Title: Small molecules in rhizosphere soil across three conditioning generations under drought or watering (GC-MS)

Plants were grown in pots over three successive generations, each kept either under continuous soil drought or well watered. The aim was to condition the soil and its microbial community. After each generation, soil adhering within about 2 mm of the roots was brushed off, freeze-dried and profiled by untargeted gas chromatography–mass spectrometry. These compounds come from root exudates, microbes and soil organic matter together.

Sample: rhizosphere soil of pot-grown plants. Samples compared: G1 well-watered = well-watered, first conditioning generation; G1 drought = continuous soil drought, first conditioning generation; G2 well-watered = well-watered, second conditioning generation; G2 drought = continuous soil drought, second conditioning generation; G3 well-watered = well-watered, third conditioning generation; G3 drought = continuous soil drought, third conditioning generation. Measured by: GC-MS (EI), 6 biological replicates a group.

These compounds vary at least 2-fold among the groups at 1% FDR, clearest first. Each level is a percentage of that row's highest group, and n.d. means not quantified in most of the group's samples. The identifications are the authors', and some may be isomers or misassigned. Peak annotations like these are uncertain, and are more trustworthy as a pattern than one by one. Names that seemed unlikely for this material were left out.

{"metabolite": "Sucrose", "G1 well-watered": 23, "G1 drought": 30, "G2 well-watered": 17, "G2 drought": 33, "G3 well-watered": 100, "G3 drought": 84}
{"metabolite": "Fructose", "G1 well-watered": 41, "G1 drought": 38, "G2 well-watered": 21, "G2 drought": 75, "G3 well-watered": 100, "G3 drought": 52}
{"metabolite": "Campesterol", "G1 well-watered": 32, "G1 drought": 29, "G2 well-watered": 53, "G2 drought": 42, "G3 well-watered": 100, "G3 drought": 41}
{"metabolite": "Hexacosanol", "G1 well-watered": 71, "G1 drought": 52, "G2 well-watered": 100, "G2 drought": 79, "G3 well-watered": 35, "G3 drought": 54}
{"metabolite": "beta-Sitosterol", "G1 well-watered": 40, "G1 drought": 35, "G2 well-watered": 66, "G2 drought": 55, "G3 well-watered": 100, "G3 drought": 54}
{"metabolite": "Galactose", "G1 well-watered": 47, "G1 drought": 37, "G2 well-watered": 70, "G2 drought": 100, "G3 well-watered": 42, "G3 drought": 54}
{"metabolite": "Arachidic acid", "G1 well-watered": 29, "G1 drought": 35, "G2 well-watered": 37, "G2 drought": 100, "G3 well-watered": 41, "G3 drought": 33}
{"metabolite": "Glycerol 3-phosphate", "G1 well-watered": 59, "G1 drought": 45, "G2 well-watered": 60, "G2 drought": 51, "G3 well-watered": 100, "G3 drought": 57}

Sucrose, fructose, campesterol, beta-sitosterol and glycerol 3-phosphate all peak in third-generation well-watered soil. Sucrose is also high in third-generation drought soil, so it differs more between generations than between watering regimes. The generations were grown one after another, so differences between them may partly reflect timing rather than conditioning alone.